# Metabolites of whole mouse femur detected in positive ion mode

Adult female C57BL/6J mice were sham-operated, ovariectomized to model postmenopausal oestrogen loss, or ovariectomized and treated with oral zingerone, a phenolic compound from ginger, at 100 mg/kg daily for eight weeks. Their femurs were ground in liquid nitrogen and extracted with cold methanol. Small molecules were then profiled by reverse-phase liquid chromatography–mass spectrometry in positive ion mode, with all three groups combined here.

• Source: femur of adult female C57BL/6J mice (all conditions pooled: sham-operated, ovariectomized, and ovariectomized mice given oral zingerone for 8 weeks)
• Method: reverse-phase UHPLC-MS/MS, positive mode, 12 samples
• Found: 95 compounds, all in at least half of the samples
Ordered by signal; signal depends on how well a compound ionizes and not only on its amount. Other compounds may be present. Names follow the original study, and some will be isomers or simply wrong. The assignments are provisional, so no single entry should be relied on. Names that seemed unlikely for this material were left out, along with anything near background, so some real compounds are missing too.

Hypoxanthine; Phenylalanine; Tyrosine; Glutamic acid; Choline; Glutathione disulfide; Methionine; Creatine; Valine; Tryptophan; Glutamine; Nicotinamide; Glutathione; Proline; Arginine; Carnitine; Lysine; Inosine; Threonine; Histidine; Phosphocholine; CAR 2:0; CAR 16:0; Uracil; MG 18:1; Asparagine; CAR 18:1.
Pantothenic acid; Uric acid; IMP; Gly-Leu; EPA; Dihomo-gamma-linolenic acid; CAR 18:2; Phosphoethanolamine; N-Acetylglucosamine; Glucose 6-phosphate; Thymidine; GMP; CMP; MG 18:0; FA 22:5; CAR 18:0; CAR 20:4; Leu-Pro; Hydroxyproline; CDP-choline; Gly-Phe; N6,N6,N6-Trimethyllysine; Ascorbic acid; CAR 16:1; 2-Aminoadipic acid; Guanidoacetic acid; 3-Methylhistidine.
AMP; Urocanic acid; N-Acetylaspartic acid; Sphingosine; Cysteine; Palmitoylethanolamide; N-Acetylneuraminic acid; Hypotaurine; Ala-Val; Cys-Gly; Gly-Val; CAR 3:0; Ornithine; LPC 15:0; Gly-Tyr; Ala-Lys; Cystine; UDP; UMP; Nicotinic acid; 5'-Methylthioadenosine; Gly-Pro; Riboflavin; LPE 20:3; Ala-Ile; S-Adenosylmethionine; gamma-Glu-Leu.
Thiamine; Thr-Leu; Phenylacetylglycine; CAR 6:0; Leu-Ala; 1-Methyladenosine; Indolelactic acid; Spermine; NAD+; gamma-Glu-Cys; CAR 10:0; Sphinganine; ADP-ribose; Biliverdin.

Amino acids dominate the upper ranks, including phenylalanine, tyrosine, glutamate, methionine and valine, along with the purine hypoxanthine, choline, creatine and carnitine. A series of acylcarnitines and hydroxyproline are also detected; hydroxyproline comes mainly from collagen. Hypoxanthine and oxidized glutathione can build up after tissue removal, and the whole femur includes marrow and blood, so their prominence may partly reflect handling and not only the bone itself.